Serum metabolites in lung-cancer-model mice given gefitinib plus Lactobacillus rhamnosus GG versus gefitinib alone, negative-ion LC-MS

Mice with a model of non-small cell lung cancer received gefitinib either alone or together with the probiotic bacterium Lactobacillus rhamnosus GG, and serum was profiled by untargeted negative-ion LC-MS. Gefitinib is an EGFR tyrosine kinase inhibitor whose side effects include diarrhoea and liver injury, and the probiotic was tested for easing these.

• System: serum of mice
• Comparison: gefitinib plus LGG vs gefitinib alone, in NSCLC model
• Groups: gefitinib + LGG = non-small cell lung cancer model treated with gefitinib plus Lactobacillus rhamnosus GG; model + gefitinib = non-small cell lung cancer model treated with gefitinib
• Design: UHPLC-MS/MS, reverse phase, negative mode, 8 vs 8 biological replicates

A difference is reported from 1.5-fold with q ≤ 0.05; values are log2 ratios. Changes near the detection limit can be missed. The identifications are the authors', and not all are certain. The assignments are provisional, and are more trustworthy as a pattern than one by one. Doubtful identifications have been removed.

Of 115 compounds tested, 1 was higher and 4 lower in “gefitinib + LGG” than in “model + gefitinib”.

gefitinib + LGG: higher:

| Name | Log2 ratio | q |
| --- | --- | --- |
| Isobutyrylglycine | +0.9 | 0.02 |

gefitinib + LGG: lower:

| Compound | Log2 ratio | q |
| --- | --- | --- |
| Taurochenodeoxycholic acid | -2.2 | 0.004 |
| 2-Oxoglutaric acid | -0.9 | 0.004 |
| Deoxycholic acid | -0.9 | 0.05 |
| Xanthurenic acid | -0.8 | 0.02 |

The metabolites that differ here are largely those that rise with gefitinib alone: taurochenodeoxycholic acid, deoxycholic acid, 2-oxoglutaric acid and xanthurenic acid are lower with the combination, and isobutyrylglycine is higher. In effect, mice given the combination look closer to untreated and control mice than mice given gefitinib alone.